== Metabolites in right-sided versus left-sided tubular colon adenocarcinoma (human) ==

Tubular adenocarcinomas from the right colon were compared with tubular adenocarcinomas from the left colon, taken from different patients. Both were profiled by untargeted reversed-phase LC-MS in positive mode. Right- and left-sided colorectal cancers differ in embryological origin, molecular features and prognosis.

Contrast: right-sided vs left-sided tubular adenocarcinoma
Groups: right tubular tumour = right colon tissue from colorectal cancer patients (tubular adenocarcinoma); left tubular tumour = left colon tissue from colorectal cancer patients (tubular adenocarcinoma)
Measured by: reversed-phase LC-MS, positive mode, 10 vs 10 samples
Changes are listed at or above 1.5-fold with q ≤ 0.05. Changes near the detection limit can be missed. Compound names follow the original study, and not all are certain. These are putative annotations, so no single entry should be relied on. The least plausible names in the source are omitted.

Of 64 compounds compared, 2 were higher and 5 lower in “right tubular tumour” than in “left tubular tumour”.

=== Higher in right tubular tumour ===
Gly-Val	1.9x, 9/10 agree
Gly-Tyr	1.7x, 10/10 agree

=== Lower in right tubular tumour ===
PC 34:3	3.1x, 10/10 agree
PC 38:6	2.9x, 9/10 agree
PC 32:1	2.7x, 9/10 agree
PC 36:3	2.5x, 10/10 agree
LPC 16:0	2.2x, 10/10 agree

Several phosphatidylcholines and LPC 16:0 are lower in right-sided than in left-sided tumours, while the dipeptides Gly-Val and Gly-Tyr are higher. The two groups come from different patients. Normal right colon tissue shows part of the same shift, so some of this difference may reflect colon site and not the tumours alone.